# PS 16:0_18:1

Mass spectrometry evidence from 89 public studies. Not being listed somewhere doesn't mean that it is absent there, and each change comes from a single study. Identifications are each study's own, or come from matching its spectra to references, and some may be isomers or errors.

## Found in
• brain (Mus musculus): 5 studies
• cultured cells (Candida albicans): 2 studies
• CHO-K1 cells (Cricetulus griseus): 2 studies
• HCT116 cells (Homo sapiens): 2 studies
• A549 cells (Homo sapiens): 2 studies
• cervicovaginal fluid (Homo sapiens): 2 studies
• striatum (Mus musculus): 2 studies
• RAW264.7 cells (Mus musculus): 2 studies
• cerebral cortex (Mus musculus): 2 studies
• leaf (Amaranthus caudatus): 1 study
• leaf (Amaranthus cruentus): 1 study
• leaf (Amaranthus hypochondriacus): 1 study
• embryo (Anopheles gambiae): 1 study
• milk (Bos grunniens): 1 study
• colostrum (Bos taurus): 1 study
• milk (Bos taurus): 1 study
• milk (Bubalus bubalis): 1 study
• milk (Camelus bactrianus): 1 study
• cultured cells (Candida glabrata): 1 study
• lung (Canis lupus familiaris): 1 study
• lung (Canis lupus familiaris with Toxocara canis): 1 study
• CHO-K1 GS cells (Cricetulus griseus): 1 study
• CHO-S cells (Cricetulus griseus): 1 study
• CHO DG44 cells (Cricetulus griseus): 1 study
• CHO-DXB11 cells (Cricetulus griseus): 1 study
• whole adult (Drosophila melanogaster): 1 study
• HEK293 cells (Homo sapiens): 1 study
• HL-60 cells (Homo sapiens): 1 study
• HEK293T cells (Homo sapiens): 1 study
• MDA-MB-231 cells (Homo sapiens): 1 study
• Huh7 cells (Homo sapiens): 1 study
• colorectal tumor (Homo sapiens): 1 study
• NCI-H460 cells (Homo sapiens): 1 study
• HEC-1-B cells (Homo sapiens): 1 study
• tear fluid (Homo sapiens): 1 study
• A549 cells (Homo sapiens with Alphainfluenzavirus influenzae): 1 study
• cortical organoids (Homo sapiens): 1 study
• gastric cancer cell lines (Homo sapiens): 1 study
• Ramos cells (Homo sapiens): 1 study
• urine (Homo sapiens): 1 study
• B cells (Homo sapiens with Human gammaherpesvirus 4): 1 study
• PC-3M cells (Homo sapiens): 1 study
• breast milk (Homo sapiens): 1 study
• skin (Homo sapiens): 1 study
• patient-derived xenograft tumor (Homo sapiens with Mus musculus): 1 study
• breast tumor (Homo sapiens): 1 study
• leukocytes (Homo sapiens): 1 study
• oropharynx (Homo sapiens): 1 study
• meningioma (Homo sapiens): 1 study
• milk (Homo sapiens): 1 study
• glioblastoma xenograft (Homo sapiens with Mus musculus): 1 study
• regulatory T cells (Homo sapiens): 1 study
• OVCAR-8 cells (Homo sapiens): 1 study
• 786-O cells (Homo sapiens): 1 study
• cerebral cortex (Homo sapiens): 1 study
• PANC-1 cells (Homo sapiens): 1 study
• SW1990 cells (Homo sapiens): 1 study
• pancreas (Homo sapiens): 1 study
• Panc 10.05 cells (Homo sapiens): 1 study
• cultured cells (Komagataella phaffii): 1 study
• liver (Mus musculus): 1 study
• EO771 cells (Mus musculus): 1 study
• bone marrow-derived osteoclasts (Mus musculus): 1 study
• medial prefrontal cortex (Mus musculus): 1 study
• BV-2 cells (Mus musculus): 1 study
• skin wound (Mus musculus): 1 study
• 4T1 tumor (Mus musculus): 1 study
• skin (Mus musculus): 1 study
• inguinal white adipose tissue (Mus musculus): 1 study
• MSIE cells (Mus musculus): 1 study
• heart (Mus musculus): 1 study
• C2C12 cells (Mus musculus): 1 study
• hepatocytes (Mus musculus): 1 study
• lung (Mus musculus): 1 study
• lens (Mus musculus): 1 study
• lens fiber cells (Mus musculus): 1 study
• embryonic stem cells (Mus musculus): 1 study
• prostate (Mus musculus): 1 study
• placenta (Mus musculus): 1 study
• kidney (Mus musculus): 1 study
• testis (Mus musculus): 1 study
• macrophages (Mus musculus): 1 study
• hippocampus (Mus musculus): 1 study
• skeletal muscle satellite cells (Ovis aries): 1 study
• esophagus (Rattus norvegicus): 1 study
• cardiomyocytes (Rattus norvegicus): 1 study
• cultured cells (Saccharomyces cerevisiae): 1 study
• backfat (Sus scrofa): 1 study
• placenta (Sus scrofa): 1 study
• heart (Sus scrofa): 1 study
• milk (Sus scrofa): 1 study
• liver (Sus scrofa): 1 study
• larva (Tenebrio molitor): 1 study

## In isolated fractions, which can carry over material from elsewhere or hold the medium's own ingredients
• flight muscle, mitochondria (Drosophila melanogaster): 1 study
• glioblastoma stem cells, culture medium (Homo sapiens): 1 study
• glioblastoma stem cells, culture medium (Homo sapiens with Rattus norvegicus): 1 study
• brain, synaptic junctions (Mus musculus): 1 study
• brain organoids, culture medium (Rattus norvegicus): 1 study
• brain, crude synaptosomal fraction (Rattus norvegicus): 1 study
• brain, synaptosomes (Rattus norvegicus): 1 study
• brain, synaptic junctions (Rattus norvegicus): 1 study

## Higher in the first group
• high-MUFA diet vs low-fat diet, both under cold exposure with calorie restriction — interscapular brown adipose tissue of mice — 2.1-fold (n=5)
• ASN2 deletion vs wild type, both 3 h in DMEM — Candida glabrata cells incubated in DMEM — 1.6-fold (n=6)
• muscle PSS overexpression vs driver control — mitochondria isolated from flight muscle of adult Drosophila melanogaster (5 days post-eclosion) — 5.7-fold (n=3)
• Rhein hydrogel vs vehicle — biofilm-infected diabetic skin wound tissue of C57BL/6J mice — 2.5-fold (n=3)
• dry eye disease vs healthy — human tear fluid collected on Schirmer strips — 2.6-fold (n=3)

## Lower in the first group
• ACAA1 deletion vs wild type, both 3 h in DMEM — Candida glabrata cells incubated in DMEM — 1.8-fold (n=6)
• 2 mM butyrate (2 days) vs untreated — immortalized mouse small intestinal epithelial (MSIE) cells — 2.2-fold (n=4)
• high-fat diet vs control diet, both wild type — dorsolateral prostate lobes of 24-week-old FVB mice — 1.7-fold (n=6)